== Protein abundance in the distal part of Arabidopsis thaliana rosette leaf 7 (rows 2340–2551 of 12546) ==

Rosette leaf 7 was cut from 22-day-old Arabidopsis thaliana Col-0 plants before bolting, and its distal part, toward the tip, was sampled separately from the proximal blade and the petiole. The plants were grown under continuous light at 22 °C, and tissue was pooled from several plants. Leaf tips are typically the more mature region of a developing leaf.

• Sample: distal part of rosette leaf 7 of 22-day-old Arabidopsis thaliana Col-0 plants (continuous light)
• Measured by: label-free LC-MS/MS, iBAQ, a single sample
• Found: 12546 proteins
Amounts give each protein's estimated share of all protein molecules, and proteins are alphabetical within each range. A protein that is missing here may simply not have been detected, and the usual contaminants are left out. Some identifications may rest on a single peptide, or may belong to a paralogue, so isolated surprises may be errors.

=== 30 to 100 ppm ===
AAP3 (Amino acid permease 3); ABA2 (Xanthoxin dehydrogenase); ABC1K1 (Protein ACTIVITY OF BC1 COMPLEX KINASE 1, chloroplastic); ABCB28 (ABC transporter B family member 28); ABCF3 (ABC transporter F family member 3); ACA11 (Putative calcium-transporting ATPase 11, plasma membrane-type); AGD5 (ADP-ribosylation factor GTPase-activating protein AGD5); AOC1 (Allene oxide cyclase 1, chloroplastic); AP2M (AP-2 complex subunit mu); ARASP2 (Probable membrane metalloprotease ARASP2, chloroplastic); At1g02816 (Uncharacterized protein); At1g05350 (Ubiquitin-like modifier-activating enzyme 5); At1g08160 (Uncharacterized protein At1g08160); At1g28600 (GDSL esterase/lipase At1g28600); At1g29040 (50S ribosomal protein L34); At1g29700 ((thale cress) hypothetical protein); At1g30910 (MOSC domain-containing protein); At1g48610 (Putative DNA-binding protein At1g48610); At1g50380 (Prolyl endopeptidase); AT1G51805; At1g52600 (Signal peptidase complex catalytic subunit SEC11); At1g57770 (FAD/NAD(P)-binding oxidoreductase family protein); At1g64330 (At1g64330).
At1g64500 (F1N19.7); At1g64650 (Molybdate-anion transporter); At1g69460 (Transmembrane emp24 domain-containing protein p24delta10); At1g70650 (Uncharacterized protein); At1g74640 (Alpha/beta-Hydrolases superfamily protein); At1g75460 (ATP-dependent protease La (LON) domain protein); At1g76810 (Translation initiation factor IF-2 like protein); At1g77670 (At1g77670); At2g16660 ((thale cress) hypothetical protein); At2g23090 (Uncharacterized protein At2g23090); At2g32500 (At2g32500); At2g33255 (Haloacid dehalogenase-like hydrolase domain-containing protein At2g33255); At2g44790 (Uclacyanin-2); At3g02770 (Putative 4-hydroxy-4-methyl-2-oxoglutarate aldolase 1); At3g02900 (Low-density receptor-like protein); At3g03980 (NADPH-dependent aldehyde reductase-like protein, chloroplastic); AT3G05000; AT3G11070; At3g15020 (Malate dehydrogenase 2, mitochondrial); At3g15090 (AT3g15090/K15M2_24); At3g19320 (Leucine-rich repeat (LRR) family protein); At3g20680 ((thale cress) hypothetical protein); At3g50520 (Phosphoglycerate mutase-like protein 4).
At3g59020 (Importin beta-like SAD2 homolog); At3g60340 (Palmitoyl-protein thioesterase 1); At3g60810 ((thale cress) hypothetical protein); At3g62820 (Pectinesterase inhibitor domain-containing protein); AT3G62840; At4g01897 (At4g01897); At4g27585 (Band 7 domain-containing protein); At4g28706 (PfkB-like carbohydrate kinase family protein); At4g29590 (S-adenosyl-L-methionine-dependent methyltransferases superfamily protein); At4g31790 (Probable diphthine methyl ester synthase); At4g33500 (Probable protein phosphatase 2C 62); At4g34920 (Phosphatidylinositol-specific phospholipase C X domain-containing protein); At4g38690 ((thale cress) hypothetical protein); At5g06110 (Cell division related protein-like); At5g11680 (Classical AGP protein); At5g11900 (Translation machinery-associated protein 22); At5g23920 (DUF7733 domain-containing protein); At5g24710 (Uncharacterized protein At5g24710); At5g46580 (Pentatricopeptide repeat-containing protein At5g46580, chloroplastic); At5g58030 (Trafficking protein particle complex subunit); At5g62140 (Uncharacterized protein At5g62140); AT5G63620; ATARFC1.
ATJ2 (Chaperone protein dnaJ 2); ATR2 (NADPH--cytochrome P450 reductase 2); AVPL1 (Pyrophosphate-energized membrane proton pump 2); AXR4 (Protein AUXIN RESPONSE 4); BCAT5 (Branched-chain-amino-acid aminotransferase 5, chloroplastic); BGAL2 (Beta-galactosidase 2); BHLH80 (Transcription factor bHLH80); BIG5 (Brefeldin A-inhibited guanine nucleotide-exchange protein 5); BSK1 (Serine/threonine-protein kinase BSK1); BXL6 (Probable beta-D-xylosidase 6); CARK1 (Receptor-like cytoplasmic kinase 1); CAX1 (Vacuolar cation/proton exchanger 1); CB5-A (Cytochrome b5 isoform A); CBSX1 (CBS domain-containing protein CBSX1, chloroplastic); CCaP2 (Cytosolic calcium-binding protein 2); CCT6A (T-complex protein 1 subunit zeta 1); CLC-A (Chloride channel protein CLC-a); CLPC2 (Chaperone protein ClpC2, chloroplastic); COPT6 (Copper transporter 6); COR47 (Dehydrin COR47); CPK11 (Calcium-dependent protein kinase 11); CRR6 (Protein CHLORORESPIRATORY REDUCTION 6, chloroplastic); CRRSP55 (Cysteine-rich repeat secretory protein 55).
CSI1 (Protein CELLULOSE SYNTHASE INTERACTIVE 1); CSN3 (COP9 signalosome complex subunit 3); CURT1D (Protein CURVATURE THYLAKOID 1D, chloroplastic); CWINV1 (Beta-fructofuranosidase, insoluble isoenzyme CWINV1); CYC1-2 (Cytochrome c1 2, heme protein, mitochondrial); CYP22 (Peptidyl-prolyl cis-trans isomerase CYP22); CYP71B28 (Cytochrome P450 71B28); CYSD1 (Bifunctional L-3-cyanoalanine synthase/cysteine synthase D1); DCP5 (Protein decapping 5); DDB1A (DNA damage-binding protein 1a); DHAR2 (Glutathione S-transferase DHAR2); DIR6 (Dirigent protein 6); ECA1 (Calcium-transporting ATPase 1, endoplasmic reticulum-type); ECI3 (Enoyl-CoA delta isomerase 3); ECR1 (NEDD8-activating enzyme E1 catalytic subunit); ERD7 (Protein EARLY-RESPONSIVE TO DEHYDRATION 7, chloroplastic); EXPA4 (Expansin-A4); FDH (3-ketoacyl-CoA synthase 10); FER1 (Ferritin-1, chloroplastic); FIP1 (GEM-like protein 1); FLK (Flowering locus K homology domain); FLN2 (Fructokinase-like 2, chloroplastic); FSD2 (Superoxide dismutase [Fe] 2, chloroplastic).
FUC95A (Alpha-L-fucosidase 2); FZL (Probable transmembrane GTPase FZO-like, chloroplastic); G6PD6 (Glucose-6-phosphate 1-dehydrogenase 6, cytoplasmic); GAE6 (UDP-glucuronate 4-epimerase 6); GALAK (Galacturonokinase); GNAT7 (GCN5-related N-acetyltransferase 7, chloroplastic); GRF5 (14-3-3-like protein GF14 upsilon); GRXS17 (Monothiol glutaredoxin-S17); GSTF7 (Glutathione S-transferase F7); HCAR (7-hydroxymethyl chlorophyll a reductase, chloroplastic); HISN6A; HIT4 (Protein HEAT INTOLERANT 4); HPCA1 (Leucine-rich repeat receptor protein kinase HPCA1); IPI:F1; ISCA (Iron-sulfur assembly protein IscA, chloroplastic); ITPK1 (Inositol-tetrakisphosphate 1-kinase 1); MBP1 (Myrosinase-binding protein 1); MIND1 (Septum site-determining protein minD homolog, chloroplastic); MKK1 (Mitogen-activated protein kinase kinase 1); MS3 (5-methyltetrahydropteroyltriglutamate--homocysteine methyltransferase 3, chloroplastic); NBP35 (Cytosolic Fe-S cluster assembly factor NBP35); NCA1 (Protein NCA1); NDC1 (Alternative NAD(P)H-ubiquinone oxidoreductase C1, chloroplastic/mitochondrial).
NFYB2 (Nuclear transcription factor Y subunit B-2); NFYC1 (Nuclear transcription factor Y subunit C-1); OEP37 (Outer envelope pore protein 37, chloroplastic); OPT3 (Oligopeptide transporter 3); OVA4 (Tryptophan--tRNA ligase, chloroplastic/mitochondrial); PAE3 (Pectin acetylesterase 3); PCK1 (Phosphoenolpyruvate carboxykinase (ATP) 1); PDCB4 (PLASMODESMATA CALLOSE-BINDING PROTEIN 4); PDF1A (Peptide deformylase 1A, chloroplastic/mitochondrial); PDIL1-3 (Protein disulfide isomerase-like 1-3); PDIL5-3 (Protein disulfide-isomerase 5-3); PER23 (Peroxidase 23); PEX7 (Peroxisome biogenesis protein 7); PFD5 (Prefoldin subunit 5); PGL3 (6-phosphogluconolactonase 3, chloroplastic); PGR5 (Protein PROTON GRADIENT REGULATION 5, chloroplastic); PHOS32 (Universal stress protein PHOS32); PIP (Proline iminopeptidase); PIP1-1 (Aquaporin PIP1-1); PMI1 (Protein PLASTID MOVEMENT IMPAIRED 1); PMK (Phosphomevalonate kinase, peroxisomal); PNSB4 (Photosynthetic NDH subunit of subcomplex B 4, chloroplastic); PPC4-2 (Probable protein phosphatase 2C 21).
PPD5 (PsbP domain-containing protein 5, chloroplastic); PPDK (Pyruvate, phosphate dikinase 1, chloroplastic); PSA3 (Photosystem I assembly factor PSA3, chloroplastic); PTAC14 (Protein PLASTID TRANSCRIPTIONALLY ACTIVE 14); PTAC6 (PLASTID TRANSCRIPTIONALLY ACTIVE protein 6, chloroplastic); PTC52 (Protochlorophyllide-dependent translocon component 52, chloroplastic); PVA12 (Vesicle-associated protein 1-2); PYG7 (Tetratricopeptide repeat domain-containing protein PYG7, chloroplastic); QPT (Nicotinate-nucleotide pyrophosphorylase [carboxylating], chloroplastic); RALF23 (Rapid alkalinization factor 23); RD19A (Cysteine protease RD19A); RH50 (DEAD-box ATP-dependent RNA helicase 50); RLK; RNU1 (U1 small nuclear ribonucleoprotein 70 kDa); RPL10AB (Large ribosomal subunit protein uL1y); RPL17A (Large ribosomal subunit protein uL22z); RPL24A (Large ribosomal subunit protein eL24z); RPL7AA (Large ribosomal subunit protein eL8z); RPL9D (Large ribosomal subunit protein uL6x); rpoC1 (DNA-directed RNA polymerase subunit beta'); SBT1.6 (Subtilisin-like protease SBT1.6); SDR2b (Short-chain dehydrogenase/reductase 2b); SEC221 (25.3 kDa vesicle transport protein SEC22-1).
SEOA (Protein SIEVE ELEMENT OCCLUSION A); SG1 (protein SLOW GREEN 1, chloroplastic); SGT1A (Protein SGT1 homolog A); SIRB (Sirohydrochlorin ferrochelatase, chloroplastic); SKL2 (Probable inactive shikimate kinase like 2, chloroplastic); SNAT2 (GCN5-related N-acetyltransferase 1, chloroplastic); SR1IP1 (BTB/POZ domain-containing protein SR1IP1); SRP19 (Signal recognition particle 19 kDa protein); STL2P (SEC12-like protein 2); SUN1 (SUN domain-containing protein 1); SYP22 (Syntaxin-22); TH1 (Thiamine biosynthetic bifunctional enzyme TH1, chloroplastic); TIM44-2 (Mitochondrial import inner membrane translocase subunit TIM44-2); TMN11 (Transmembrane 9 superfamily member 11); TMN7 (Transmembrane 9 superfamily member 7); TOL1 (TOM1-like protein 1); TPC1 (Two pore calcium channel protein 1); TSBtype2; TTL (Uric acid degradation bifunctional protein TTL); TUBA1 (Tubulin alpha-1 chain); UAH (Ureidoglycolate hydrolase); UGGT (UDP-glucose:glycoprotein glucosyltransferase); UGLYAH ((S)-ureidoglycine aminohydrolase).
UGT78D2 (Flavonol 3-O-glucosyltransferase); UGT79B3 (UDP-glycosyltransferase 79B3); UXS1 (UDP-glucuronic acid decarboxylase 1); UXS2 (UDP-glucuronic acid decarboxylase 2); ZFN1 (Zinc finger CCCH domain-containing protein 33).